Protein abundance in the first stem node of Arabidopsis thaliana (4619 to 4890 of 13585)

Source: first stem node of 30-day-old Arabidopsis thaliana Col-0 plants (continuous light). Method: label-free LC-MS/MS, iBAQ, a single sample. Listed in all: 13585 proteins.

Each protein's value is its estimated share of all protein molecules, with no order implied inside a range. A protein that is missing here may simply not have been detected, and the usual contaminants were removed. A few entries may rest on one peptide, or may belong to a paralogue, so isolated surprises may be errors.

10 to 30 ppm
Gene	Description
AAA1	Katanin p60 ATPase-containing subunit A1
AAAS	Aladin
ABA4	Protein ABA DEFICIENT 4, chloroplastic
ABC1	Protein ABC transporter 1, mitochondrial
ABCI20	ABC transporter I family member 20
ABH1	Nuclear cap-binding protein subunit 1
AGD14	Probable ADP-ribosylation factor GTPase-activating protein AGD14
AHL13	AT-hook motif nuclear-localized protein 13
AKR4C9	NADPH-dependent aldo-keto reductase, chloroplastic
AMC9	Metacaspase-9
AP3M	AP-3 complex subunit mu
ARAC3	Rac-like GTP-binding protein ARAC3
ASIL1	Trihelix transcription factor ASIL1
ASN3	Asparagine synthetase [glutamine-hydrolyzing] 3
At1g07210	Small ribosomal subunit protein bS18c
At1g07790	Histone H2B.1
At1g11330	G-type lectin S-receptor-like serine/threonine-protein kinase At1g11330
At1g14340	(thale cress) hypothetical protein
At1g20970	Calponin-like domain protein
AT1G25211	
At1g25375	Metallo-hydrolase/oxidoreductase superfamily protein
At1g25530	Lysine histidine transporter-like 6
At1g29980	Uncharacterized protein T1P2.9
At1g30890	Integral membrane HRF1 family protein
At1g33470	RNA-binding (RRM/RBD/RNP motifs) family protein
At1g43860	At1g43860
At1g44770	At1g44770
At1g51250	Uncharacterized protein
At1g53645	Uncharacterized protein At1g53645
At1g55450	S-adenosyl-L-methionine-dependent methyltransferases superfamily protein
At1g58270	Expressed protein
At1g61670	Lung seven transmembrane receptor family protein
At1g63610	Uncharacterized protein
At1g65900	Plant/protein
At1g66080	Uncharacterized protein
At1g71790	F-actin-capping protein subunit beta
At1g72175	E3 ubiquitin-protein ligase RNF170-like protein (DUF 1232)
At1g72500	Inter alpha-trypsin inhibitor, heavy chain-like protein
At1g74780	Uncharacterized protein At1g74780
At1g76460	AT1G76460 protein
AT1G78880	
At2g01220	Uncharacterized protein At2g01220
At2g02570	Nucleic acid binding/RNA binding protein
At2g14045	At2g14045
At2g20330	At2g20330/F11A3.12
At2g20390	Cytochrome oxidase complex assembly protein
At2g24440	(thale cress) hypothetical protein
At2g30105	LRR repeats and ubiquitin-like domain-containing protein At2g30105
At2g31410	Coiled-coil domain-containing protein 86
At2g35900	Mal d 1-associated protein
At2g37230	Large ribosomal subunit protein mL102 (rPPR5)
At2g37470	Histone H2B.4
At2g38090	Duplicated homeodomain-like superfamily protein
At2g38840	Putative guanylate binding protein
At2g43180	Phosphoenolpyruvate carboxylase family protein
At2g44360	Ecotropic viral integration site protein
At2g44760	Dihydroorotate dehydrogenase (DUF3598)
At2g45330	2'-phosphotransferase
At3g01560	Proline-rich receptor-like kinase, putative (DUF1421)
At3g03590	DM2 domain-containing protein
At3g04500	(thale cress) hypothetical protein
At3g05500	REF/SRPP-like protein At3g05500
At3g06040	Ribosomal protein L12/ ATP-dependent Clp protease adaptor protein ClpS family protein
At3g09350	Fes1A
At3g10250	Histidine-tRNA ligase
At3g13160	Small ribosomal subunit protein mS79 (rPPR3b)
At3g15110	At3g15110
At3g15810	Protein LURP-one-related 12
At3g16565	Threonyl and alanyl tRNA synthetase second additional domain-containing protein
At3g22520	DUF7081 domain-containing protein
At3g25680	SLH domain protein
At3g28700	Protein arginine methyltransferase NDUFAF7
At3g54290	At3g54290
At3g56290	GATA-type transcription activator N-terminal domain-containing protein
At4g03020	Transducin family protein
At4g10140	(thale cress) hypothetical protein
At4g11860	Uncharacterized protein AT4g11860
At4g12790	GPN-loop GTPase 3
At4g13550	Uncharacterized protein At4g13550
At4g17560	Large ribosomal subunit protein bL19cz
At4g24730	Manganese-dependent ADP-ribose/CDP-alcohol diphosphatase
At4g24805	(thale cress) hypothetical protein
At4g27450	(thale cress) hypothetical protein
At4g28780	GDSL esterase/lipase At4g28780
At4g30600	AT4g30600/F17I23_60
At4g37300	(thale cress) hypothetical protein
At4g39880	Large ribosomal subunit protein uL23m
At5g06480	At5g06480
AT5G08450	
At5g11910	Alpha/beta-Hydrolases superfamily protein
At5g13560	At5g13560
AT5G17910	
At5g18920	CHCH domain-containing protein
At5g19130	GPI transamidase component family protein / Gaa1-like family protein
At5g19150	ATP-dependent (S)-NAD(P)H-hydrate dehydratase
At5g22140	FAD/NAD(P)-binding oxidoreductase family protein
At5g23830	MD-2-related lipid-recognition domain-containing protein
AT5G35430	
At5g35735	Cytochrome b561 and DOMON domain-containing protein At5g35735
At5g38890	At5g38890
At5g41761	DUF7722 domain-containing protein
AT5G46950	
At5g47310	(thale cress) hypothetical protein
At5g48800	BTB/POZ domain-containing protein At5g48800
At5g49540	ER membrane protein complex subunit 6
At5g55960	Transmembrane protein 245
At5g58005	Cytochrome c oxidase, subunit Vib family protein
At5g58110	AT5g58110/k21l19_90
At5g58190	YTH domain-containing family protein
At5g58300	Probable inactive receptor kinase At5g58300
At5g59540	1-aminocyclopropane-1-carboxylate oxidase homolog 12
At5g61910	DCD (Development and Cell Death) domain protein
AT5G64910	
At5g66290	BLOC-1-related complex subunit 5
ATG8G	Autophagy-related protein 8g
ATJ13	Chaperone protein dnaJ 13
BOLA1	Protein BOLA1, chloroplastic
BRN1	RNA-binding protein BRN1
CALS12	Callose synthase 12
CAMTA2	Calmodulin-binding transcription activator 2
CAR8	Protein C2-DOMAIN ABA-RELATED 8
CBSDUF1	DUF21 domain-containing protein At4g14240
CHLH	Magnesium-chelatase subunit ChlH, chloroplastic
CKA3	Casein kinase II subunit alpha-3
CKS1	Cyclin-dependent kinases regulatory subunit 1
CLC-A	Chloride channel protein CLC-a
CLC-B	Chloride channel protein CLC-b
CML42	Calcium-binding protein CML42
COX11	Cytochrome c oxidase assembly protein COX11, mitochondrial
CPK1	Calcium-dependent protein kinase 1
CPK12	Calcium-dependent protein kinase 12
CPRD49	GDSL esterase/lipase CPRD49
CPSF100	Cleavage and polyadenylation specificity factor subunit 2
CUL3A	Cullin-3A
CXE1	Probable carboxylesterase 1
CXE20	Carboxylesterase 20
CYP21-2	Peptidyl-prolyl cis-trans isomerase CYP21-2
CYP23	Peptidyl-prolyl cis-trans isomerase CYP23
CYP97A3	Protein LUTEIN DEFICIENT 5, chloroplastic
CYS3	Cysteine proteinase inhibitor 3
CYS5	Cysteine proteinase inhibitor 5
DDL	FHA domain-containing protein DDL
DGD2	Digalactosyldiacylglycerol synthase 2, chloroplastic
DIR14	Dirigent protein 14
ECH	Golgi apparatus membrane protein-like protein ECHIDNA
EIF4G	Eukaryotic translation initiation factor 4G
EMB2756	
ENDO1	Endonuclease 1
FAO4B	Long-chain-alcohol oxidase FAO4B
FC2	Ferrochelatase-2, chloroplastic
FDH	3-ketoacyl-CoA synthase 10
FKBP53	Peptidyl-prolyl cis-trans isomerase FKBP53
FY	Flowering time control protein FY
GASA1	Gibberellin-regulated protein 1
GASA10	Gibberellin-regulated protein 10
GASA4	Gibberellin-regulated protein 4
GAUT10	Probable galacturonosyltransferase 10
GGH3	Probable gamma-glutamyl hydrolase 3
GLC	Acyltransferase GLAUCE
GSTU17	Glutathione S-transferase U17
GSTU27	Glutathione S-transferase U27
HHP4	Heptahelical transmembrane protein 4
HIPP05	Heavy metal-associated isoprenylated plant protein 5
HISN5A	Imidazoleglycerol-phosphate dehydratase 1, chloroplastic
HMGB1	High mobility group B protein 1
ISA1	Isoamylase 1, chloroplastic
KINB1	SNF1-related protein kinase regulatory subunit beta-1
LAC5	Laccase-5
LARP6B	La-related protein 6B
LAX3	Auxin transporter-like protein 3
LOG2	Probable E3 ubiquitin-protein ligase LOG2
LSMT-L	[Fructose-bisphosphate aldolase]-lysine N-methyltransferase, chloroplastic
LST8-1	Target of rapamycin complex subunit LST8-1
MAG5	Protein transport protein SEC16A homolog
MEE14	CCG-binding protein 1
MFL1	Protein MITOFERRINLIKE 1, chloroplastic
MIK2	MDIS1-interacting receptor like kinase 2
MORF5	Multiple organellar RNA editing factor 5, chloroplastic/mitochondrial
MOS4	Pre-mRNA-splicing factor SPF27 homolog
MPK8	Mitogen-activated protein kinase 8
MSL10	Mechanosensitive ion channel protein 10
NDA2	Internal alternative NAD(P)H-ubiquinone oxidoreductase A2, mitochondrial
ndhN	NAD(P)H-quinone oxidoreductase subunit N, chloroplastic
ndhU	NAD(P)H-quinone oxidoreductase subunit U, chloroplastic
NDT2	Nicotinamide adenine dinucleotide transporter 2, mitochondrial
NET2D	Protein NETWORKED 2D
NIP5-1	Probable aquaporin NIP5-1
NPC1	Non-specific phospholipase C1
NPSN12	Novel plant SNARE 12
NRPB10	DNA-directed RNA polymerases II, IV and V subunit 10
NSN1	Guanine nucleotide-binding protein-like NSN1
NTL9	Protein NTM1-like 9
NUDT11	Nudix hydrolase 11
NUP214	Nuclear pore complex protein NUP214
OMTF3	
P5CSA	Delta-1-pyrroline-5-carboxylate synthase A
PAL3	Phenylalanine ammonia-lyase 3
PAP5	Probable plastid-lipid-associated protein 5, chloroplastic
PATL5	Patellin-5
PBE2	Proteasome subunit beta type-5-B
PCMP-E3	Putative pentatricopeptide repeat-containing protein At1g03510
PDPK1	3-phosphoinositide-dependent protein kinase 1
PER63	Peroxidase 63
PER72	Peroxidase 72
PES1	Phytyl ester synthase 1, chloroplastic
PHOT2	Phototropin-2
PHOX4	Protein PHOX4
PLDALPHA4	Phospholipase D alpha 4
PME31	Pectinesterase 31
PME34	Probable pectinesterase/pectinesterase inhibitor 34
PMEI12	Pectinesterase inhibitor 12
PRFB1	Peptide chain release factor PrfB1, chloroplastic
PRP31	U4/U6 small nuclear ribonucleoprotein Prp31 homolog
PRS3	Ribose-phosphate pyrophosphokinase 3, chloroplastic
PUB4	U-box domain-containing protein 4
QCT	Glutaminyl-peptide cyclotransferase
QUA2	Probable pectin methyltransferase QUA2
RABE1D	Ras-related protein RABE1d
RBL3	RHOMBOID-like protein 3
RCF3	RNA-binding KH domain-containing protein RCF3
REP	Rab escort protein 1
RFS5	Probable galactinol--sucrose galactosyltransferase 5
RGLG1	E3 ubiquitin-protein ligase RGLG1
RGTB1	Geranylgeranyl transferase type-2 subunit beta 1
RH3	DEAD-box ATP-dependent RNA helicase 3, chloroplastic
RH7	DEAD-box ATP-dependent RNA helicase 7
RLT3	Homeobox-DDT domain protein RLT3
RNJ	Ribonuclease J
ROPGAP5	Rho GTPase-activating protein 5
RPL2-C	Large ribosomal subunit protein uL2my, C-terminal part
RPP2D	Large ribosomal subunit protein P2w
RPT4B	26S proteasome regulatory subunit S10B homolog B
RRP41L	Exosome complex component RRP41-like
RRP46	Exosome complex exonuclease RRP46 homolog
SBT2.2	Subtilisin-like protease SBT2.2
SEH1	Protein SEH1
SFP1	Sugar transporter ERD6-like 17
SGR6	Protein SHOOT GRAVITROPISM 6
SMU1	Suppressor of mec-8 and unc-52 protein homolog 1
SNAT2	GCN5-related N-acetyltransferase 1, chloroplastic
SPHK1	Sphingosine kinase 1
SPPL3	Signal peptide peptidase-like 3
STL1	Probable glycosyltransferase STELLO1
SUB1	
SVR3	Putative elongation factor TypA-like SVR3, chloroplastic
SYP43	Syntaxin-43
SYP61	Syntaxin-61
SYTF	
TBL33	Protein trichome birefringence-like 33
TCP8	Transcription factor TCP8
TFB5	General transcription and DNA repair factor IIH subunit TFB5
TFIIB1	Transcription initiation factor IIB-1
TGA6	Transcription factor TGA6
TMK4	Receptor-like kinase TMK4
TOC132	Translocase of chloroplast 132, chloroplastic
TOM7-1	Mitochondrial import receptor subunit TOM7-1
TON1B	Protein TONNEAU 1b
TPR1	
TPS1	Alpha,alpha-trehalose-phosphate synthase [UDP-forming] 1
TRI	Tropinone reductase homolog At2g29330
TUN	UDP-glycosyltransferase TURAN
UBP24	Ubiquitin carboxyl-terminal hydrolase 24
UGT86A1	UDP-glycosyltransferase 86A1
UPL3	E3 ubiquitin-protein ligase UPL3
VSR7	Vacuolar-sorting receptor 7
WDR5A	COMPASS-like H3K4 histone methylase component WDR5A
WHY2	Single-stranded DNA-binding protein WHY2, mitochondrial
WIT1	WPP domain-interacting tail-anchored protein 1
WRKY1	WRKY transcription factor 1
XCT	Protein XAP5 CIRCADIAN TIMEKEEPER
XTH19	Xyloglucan endotransglucosylase/hydrolase protein 19
XTH9	Xyloglucan endotransglucosylase/hydrolase protein 9